Soyasaponin I

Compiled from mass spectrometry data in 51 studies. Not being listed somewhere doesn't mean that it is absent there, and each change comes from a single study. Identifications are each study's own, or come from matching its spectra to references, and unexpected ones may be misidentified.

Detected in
• feces (Mus musculus); 12 studies
• cecal contents (Mus musculus); 7 studies
• colon contents (Mus musculus); 3 studies
• cecal contents (Rattus norvegicus); 3 studies
• root (Glycine max); 2 studies
• feces (Rattus norvegicus); 2 studies
• leaf (Arachis hypogaea); 1 study
• intestinal contents (Cyprinus carpio); 1 study
• feces (Felis catus); 1 study
• cecal contents (Gallus gallus); 1 study
• jejunal contents (Gallus gallus); 1 study
• fermented soybean (Glycine max); 1 study
• leaf (Glycine max); 1 study
• seed (Glycine max); 1 study
• stem (Glycine max); 1 study
• feces (Homo sapiens); 1 study
• leaf (Lathyrus pratensis); 1 study
• fine root (Lathyrus pratensis); 1 study
• leaf (Lotus corniculatus); 1 study
• fine root (Lotus corniculatus); 1 study
• root (Medicago sativa); 1 study
• leaf (Medicago sativa); 1 study
• seed (Medicago truncatula); 1 study
• leaf (Medicago x varia); 1 study
• fine root (Medicago x varia); 1 study
• intestinal contents (Mus musculus); 1 study
• duodenal contents (Mus musculus); 1 study
• jejunal contents (Mus musculus); 1 study
• ileal contents (Mus musculus); 1 study
• feces (Mus musculus with Saccharomyces boulardii); 1 study
• colonic contents (Mus musculus); 1 study
• pod (Phaseolus vulgaris); 1 study
• feces (Sus scrofa); 1 study
• colon contents (Sus scrofa); 1 study
• fine root (Vicia cracca); 1 study
• fermented mung bean sour liquid (microbial community with Vigna radiata); 1 study
• soil (microbial community with Glycine max); 1 study
• fermented soybean (microbial community with Glycine max); 1 study
• stinky tofu brine (microbial community with Glycine max); 1 study
• rhizosphere soil (microbial community with Arachis hypogaea); 1 study

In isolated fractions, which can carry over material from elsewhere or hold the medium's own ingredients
• root, root exudates (Glycine max); 1 study

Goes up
• colonic contents of male C57BL/6 mice; DSS-induced colitis vs healthy: 21-fold (n=8)
• feces of mice; antibiotic treatment vs none, both PRV-infected (2 dpi): 99-fold (n=4)
• feces of male Sprague-Dawley rats; ANIT-induced cholestasis vs vehicle control: 6.7-fold (n=6)
• feces of female C57BL/6J mice; antibiotic treatment vs untreated: quantified only in antibiotics (n=8)
• roots of field-grown Medicago sativa (alfalfa) on saline-alkali soil; October (5 °C soil, cold acclimation) vs September (20 °C soil), cv. Blue Moon: 1.8-fold (n=4)

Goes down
• feces of male C57BL/6 mice; doxorubicin (5 mg/kg weekly, 5 weeks) vs saline: 2.4-fold (n=8)
• black soybeans during Sojae Semen Praeparatum fermentation; day 20 post-fermentation vs day 0 steamed beans: 1.7-fold (n=3)
• Changsha stinky tofu fermentation brine; 15 days vs 0 days of fermentation: 5.9-fold (n=6)
• Changsha stinky tofu fermentation brine; 30 days vs 0 days of fermentation: 2.7-fold (n=6)
• Changsha stinky tofu fermentation brine; 45 days vs 0 days of fermentation: 2.4-fold (n=6)
• Changsha stinky tofu fermentation brine; 60 days vs 0 days of fermentation: 5.5-fold (n=6)

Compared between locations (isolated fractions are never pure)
• Vicia cracca; leaf vs fine root: 350-fold lower (n=30)